Estriol 16-glucuronide

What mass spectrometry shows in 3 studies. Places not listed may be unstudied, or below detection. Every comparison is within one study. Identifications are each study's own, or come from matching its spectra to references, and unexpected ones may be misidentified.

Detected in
blood serum (Homo sapiens)	1 study
blood plasma (Homo sapiens)	1 study
meconium (Homo sapiens)	1 study